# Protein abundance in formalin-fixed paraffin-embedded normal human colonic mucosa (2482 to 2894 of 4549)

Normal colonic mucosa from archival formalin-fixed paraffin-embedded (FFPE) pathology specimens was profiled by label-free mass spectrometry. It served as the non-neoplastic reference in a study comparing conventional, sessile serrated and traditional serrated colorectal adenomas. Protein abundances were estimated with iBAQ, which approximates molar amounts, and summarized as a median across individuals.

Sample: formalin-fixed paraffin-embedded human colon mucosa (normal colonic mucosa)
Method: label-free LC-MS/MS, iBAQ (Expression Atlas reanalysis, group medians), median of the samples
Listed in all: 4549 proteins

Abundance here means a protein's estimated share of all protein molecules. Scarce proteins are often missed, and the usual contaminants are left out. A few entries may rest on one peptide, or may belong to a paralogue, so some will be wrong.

RRM2: 8.9 ppm; IGBP1: 8.9 ppm; PSMG1: 8.9 ppm; NELFCD: 8.9 ppm; SART1: 8.9 ppm; BCKDHA: 8.9 ppm; ITGA3: 8.9 ppm; SPTA1: 8.9 ppm; ALG2: 8.9 ppm; TMX3: 8.9 ppm.
CTNNA2: 8.9 ppm; PRG3: 8.8 ppm; KDSR: 8.8 ppm; AUH: 8.8 ppm; PCK1: 8.8 ppm; HNF4A: 8.8 ppm; EBNA1BP2: 8.8 ppm; RAVER1: 8.8 ppm; GUK1: 8.8 ppm; LPCAT4: 8.8 ppm.
UBTF: 8.7 ppm; PCSK1N: 8.7 ppm; NUP205: 8.6 ppm; ATG5: 8.6 ppm; ADGRE5: 8.6 ppm; MCM5: 8.6 ppm; MGLL: 8.6 ppm; NUP85: 8.6 ppm; DCUN1D1: 8.6 ppm; SMNDC1: 8.6 ppm.
SLC25A4: 8.6 ppm; AFDN: 8.6 ppm; RANBP2: 8.6 ppm; RPE: 8.6 ppm; NELFA: 8.6 ppm; MINK1: 8.6 ppm; RTN1: 8.5 ppm; VAMP7: 8.5 ppm; CHLSN: 8.5 ppm; RBM42: 8.5 ppm.
LRPAP1: 8.5 ppm; GSTM2: 8.5 ppm; CHMP2B: 8.5 ppm; NHLRC2: 8.5 ppm; RNF114: 8.5 ppm; CD82: 8.5 ppm; PTGR3: 8.5 ppm; ACTG2: 8.4 ppm; TOM1L2: 8.4 ppm; CHRAC1: 8.4 ppm.
AGFG1: 8.4 ppm; GHDC: 8.4 ppm; PABPC4: 8.4 ppm; IFI35: 8.4 ppm; CAMK2G: 8.4 ppm; DFFA: 8.3 ppm; MRM3: 8.3 ppm; BCL2L15: 8.3 ppm; MAPKAPK2: 8.3 ppm; WAS: 8.3 ppm.
BCL2L13: 8.3 ppm; LARP7: 8.3 ppm; IAH1: 8.3 ppm; SFT2D3: 8.3 ppm; TATDN1: 8.2 ppm; EPB41L1: 8.2 ppm; BCAS2: 8.2 ppm; LZTFL1: 8.2 ppm; AARS2: 8.2 ppm; JAGN1: 8.2 ppm.
CDC42EP4: 8.2 ppm; NUP133: 8.2 ppm; NUP210: 8.2 ppm; PPID: 8.2 ppm; ARHGEF2: 8.2 ppm; MRPL30: 8.1 ppm; BAK1: 8.1 ppm; LSM5: 8.1 ppm; BPNT2: 8.1 ppm; GMPS: 8.1 ppm.
EXOC4: 8.1 ppm; TOMM34: 8.1 ppm; TXN2: 8.1 ppm; NHP2: 8.1 ppm; WBP11: 8.1 ppm; MTX1: 8.1 ppm; ATP6V1D: 8 ppm; PLPP3: 8 ppm; TNPO3: 8 ppm; USP9X: 8 ppm.
NCF1: 8 ppm; PPT1: 8 ppm; FBP2: 8 ppm; ACBD5: 8 ppm; NMI: 8 ppm; PLOD3: 7.9 ppm; TOR4A: 7.9 ppm; ITM2C: 7.9 ppm; NIFK: 7.9 ppm; SCPEP1: 7.9 ppm.
CLPTM1: 7.9 ppm; IFITM3: 7.9 ppm; STX18: 7.9 ppm; NUMB: 7.9 ppm; WDFY1: 7.8 ppm; NAXD: 7.8 ppm; LAMTOR2: 7.8 ppm; MEP1A: 7.8 ppm; SNRPC: 7.8 ppm; POFUT1: 7.8 ppm.
MAPK9: 7.7 ppm; NUP54: 7.7 ppm; STAG2: 7.7 ppm; ATP6AP1: 7.7 ppm; DPF2: 7.7 ppm; POLR2B: 7.7 ppm; RAD50: 7.7 ppm; ALDH1L1: 7.7 ppm; MRPL28: 7.7 ppm; GBP2: 7.7 ppm.
GYS1: 7.7 ppm; EPB42: 7.7 ppm; ARFGAP3: 7.7 ppm; MTM1: 7.7 ppm; PBXIP1: 7.6 ppm; IMP3: 7.6 ppm; COG1: 7.6 ppm; ANKFY1: 7.6 ppm; PRPSAP2: 7.6 ppm; VPS35L: 7.6 ppm.
EPHB3: 7.6 ppm; GBE1: 7.5 ppm; SPAG9: 7.5 ppm; HID1: 7.5 ppm; IRGQ: 7.5 ppm; PURB: 7.4 ppm; CLPX: 7.4 ppm; PDS5B: 7.4 ppm; CUL2: 7.4 ppm; EMC8: 7.4 ppm.
UBA7: 7.4 ppm; TGOLN2: 7.3 ppm; LSM12: 7.3 ppm; PRP4K: 7.3 ppm; PLXNB2: 7.3 ppm; VPS16: 7.3 ppm; GTF2F2: 7.3 ppm; COMMD5: 7.3 ppm; ARMT1: 7.3 ppm; WASHC5: 7.3 ppm.
CASP10: 7.3 ppm; DNASE2: 7.3 ppm; MTRES1: 7.3 ppm; ITGB2: 7.2 ppm; TXNRD2: 7.2 ppm; RHOT2: 7.2 ppm; EFL1: 7.2 ppm; TMEM65: 7.2 ppm; ARPIN: 7.1 ppm; MTHFD2: 7.1 ppm.
EXOSC9: 7.1 ppm; SLC16A3: 7.1 ppm; SEC63: 7.1 ppm; CPD: 7.1 ppm; NCOA5: 7.1 ppm; CDKN2AIP: 7.1 ppm; NMNAT1: 7.1 ppm; CHMP6: 7.1 ppm; RPL7L1: 7.1 ppm; DENND10: 7 ppm.
ARFGAP1: 7 ppm; METAP2: 7 ppm; CTSL: 7 ppm; MCAM: 7 ppm; SLC39A14: 7 ppm; SHPK: 7 ppm; CKAP5: 7 ppm; TNFAIP8: 7 ppm; SMAP: 7 ppm; AMPD2: 7 ppm.
DHCR7: 7 ppm; C8A: 7 ppm; VPS51: 7 ppm; PSAT1: 6.9 ppm; EXOSC7: 6.9 ppm; ECPAS: 6.9 ppm; NAGLU: 6.9 ppm; MTX2: 6.9 ppm; SNX17: 6.9 ppm; COG2: 6.9 ppm.
G3BP2: 6.9 ppm; PEA15: 6.9 ppm; PIN1: 6.9 ppm; CREG1: 6.9 ppm; NFS1: 6.9 ppm; SEPHS1: 6.9 ppm; NDUFAF4: 6.9 ppm; PLCG2: 6.9 ppm; LRRC57: 6.9 ppm; ASF1A: 6.9 ppm.
METTL3: 6.9 ppm; SIGIRR: 6.8 ppm; NXF1: 6.8 ppm; APOC2: 6.8 ppm; L2HGDH: 6.8 ppm; NID2: 6.8 ppm; ADH6: 6.8 ppm; SPINT1: 6.8 ppm; HABP2: 6.8 ppm; TK2: 6.7 ppm.
LIG3: 6.7 ppm; CNOT1: 6.7 ppm; HTRA2: 6.7 ppm; CDH13: 6.7 ppm; SPTLC1: 6.7 ppm; PHYKPL: 6.7 ppm; NIBAN1: 6.7 ppm; NEK7: 6.7 ppm; XRCC1: 6.7 ppm; CTH: 6.7 ppm.
ME1: 6.7 ppm; NUDCD1: 6.6 ppm; THOC6: 6.6 ppm; NHERF2: 6.6 ppm; STAB1: 6.6 ppm; CTPS1: 6.6 ppm; SCAMP1: 6.6 ppm; VPS45: 6.6 ppm; CTPS2: 6.6 ppm; CCDC9: 6.6 ppm.
ELMO1: 6.6 ppm; B4GALT1: 6.6 ppm; ARFGEF2: 6.5 ppm; MICU1: 6.5 ppm; STRN: 6.5 ppm; ASPN: 6.5 ppm; UBE2J1: 6.5 ppm; HDDC2: 6.5 ppm; PPP1R14B: 6.5 ppm; MTFP1: 6.5 ppm.
SEPTIN6: 6.5 ppm; SWAP70: 6.5 ppm; OXSM: 6.5 ppm; UBLCP1: 6.5 ppm; UBA5: 6.5 ppm; APPL1: 6.4 ppm; LMCD1: 6.4 ppm; CSTF2T: 6.4 ppm; GPHN: 6.4 ppm; RABGGTB: 6.4 ppm.
LYN: 6.4 ppm; AIFM2: 6.4 ppm; MTHFS: 6.4 ppm; LARS2: 6.4 ppm; RIMOC1: 6.4 ppm; CCDC93: 6.4 ppm; GGT5: 6.4 ppm; DMTN: 6.3 ppm; GOLM2: 6.3 ppm; GCLM: 6.3 ppm.
COPS2: 6.3 ppm; RANBP3: 6.3 ppm; TMEM165: 6.3 ppm; ACTB: 6.3 ppm; MLF2: 6.3 ppm; MRPS10: 6.3 ppm; KCMF1: 6.3 ppm; TIMP1: 6.3 ppm; PTBP3: 6.2 ppm; DNAJB2: 6.2 ppm.
SEH1L: 6.2 ppm; DHFR: 6.2 ppm; CWC15: 6.2 ppm; PRAF2: 6.2 ppm; CDK9: 6.2 ppm; TAF10: 6.2 ppm; COPS7B: 6.2 ppm; WDR5: 6.2 ppm; MAD2L1: 6.2 ppm; GBF1: 6.1 ppm.
HCCS: 6.1 ppm; PC: 6.1 ppm; LRRC1: 6.1 ppm; SERPINB5: 6.1 ppm; NQO2: 6.1 ppm; TMLHE: 6.1 ppm; YAP1: 6.1 ppm; PTPN23: 6.1 ppm; NECAP2: 6.1 ppm; DPP4: 6.1 ppm.
POLDIP2: 6.1 ppm; EBP: 6.1 ppm; SSU72: 6.1 ppm; PM20D2: 6.1 ppm; LAMB1: 6.1 ppm; TUBAL3: 6.1 ppm; GOSR2: 6 ppm; QNG1: 6 ppm; PPP2R5A: 6 ppm; UFSP2: 6 ppm.
MECR: 6 ppm; ITPR3: 6 ppm; TBC1D15: 6 ppm; COL15A1: 6 ppm; MYO7B: 6 ppm; CDC73: 5.9 ppm; MTARC1: 5.9 ppm; NHSL3: 5.9 ppm; MICU2: 5.9 ppm; SDSL: 5.9 ppm.
CHERP: 5.9 ppm; CRELD2: 5.9 ppm; C5: 5.9 ppm; NAT1: 5.9 ppm; AGO2: 5.9 ppm; NUDT16: 5.9 ppm; GOLGA3: 5.9 ppm; YIPF6: 5.8 ppm; COQ5: 5.8 ppm; CYP20A1: 5.8 ppm.
HERC4: 5.8 ppm; TUBB3: 5.8 ppm; CLNS1A: 5.8 ppm; NEK9: 5.8 ppm; CLMN: 5.8 ppm; RBM10: 5.8 ppm; SEC24B: 5.8 ppm; GTPBP4: 5.8 ppm; DDX39A: 5.8 ppm; RBM22: 5.8 ppm.
FUCA2: 5.8 ppm; COA7: 5.8 ppm; CPOX: 5.8 ppm; HEXIM1: 5.7 ppm; FN3KRP: 5.7 ppm; TRADD: 5.7 ppm; GTF2B: 5.7 ppm; DMAC2L: 5.7 ppm; CD151: 5.7 ppm; ITGA5: 5.7 ppm.
NDUFB11: 5.7 ppm; PGM2L1: 5.7 ppm; CA4: 5.7 ppm; ALDOB: 5.7 ppm; GSK3B: 5.7 ppm; MMS19: 5.7 ppm; MAN2B1: 5.6 ppm; AVL9: 5.6 ppm; CPSF4: 5.6 ppm; BRIX1: 5.6 ppm.
STK38: 5.6 ppm; STUB1: 5.6 ppm; TUBB2B: 5.6 ppm; CCDC22: 5.6 ppm; GABARAPL2: 5.6 ppm; MFAP1: 5.6 ppm; MICAL1: 5.5 ppm; SUN1: 5.5 ppm; ARHGEF10L: 5.5 ppm; WTAP: 5.5 ppm.
RETREG3: 5.5 ppm; NUDT19: 5.5 ppm; SEPTIN10: 5.5 ppm; LANCL2: 5.5 ppm; WDR82: 5.5 ppm; HMGCS1: 5.5 ppm; LARP1: 5.5 ppm; TMOD1: 5.5 ppm; BIN1: 5.5 ppm; NUP107: 5.5 ppm.
SLC33A1: 5.5 ppm; KRAS: 5.5 ppm; PTGS1: 5.5 ppm; EI24: 5.4 ppm; YARS2: 5.4 ppm; PSMG3: 5.4 ppm; CASP7: 5.4 ppm; CAV2: 5.4 ppm; PPP6C: 5.4 ppm; LAMA4: 5.4 ppm.
CSNK1D: 5.4 ppm; TRIM23: 5.4 ppm; AMDHD2: 5.4 ppm; CELF2: 5.4 ppm; TUBB4A: 5.4 ppm; RAB22A: 5.4 ppm; TMCC3: 5.4 ppm; YES1: 5.4 ppm; ABHD12: 5.3 ppm; FMO5: 5.3 ppm.
RPP30: 5.3 ppm; KIF2A: 5.3 ppm; CSNK2A2: 5.3 ppm; GSK3A: 5.3 ppm; SCAF4: 5.3 ppm; COQ3: 5.3 ppm; CELA3A: 5.3 ppm; PDS5A: 5.3 ppm; MPI: 5.3 ppm; RABL3: 5.3 ppm.
INPP5K: 5.3 ppm; POLR2C: 5.3 ppm; PFAS: 5.3 ppm; ARSL: 5.3 ppm; FARP2: 5.3 ppm; CTTNBP2NL: 5.2 ppm; BNIP1: 5.2 ppm; NADK: 5.2 ppm; ATP6V0A1: 5.2 ppm; SMARCA4: 5.2 ppm.
SNX18: 5.2 ppm; PRPF38A: 5.2 ppm; TACC1: 5.2 ppm.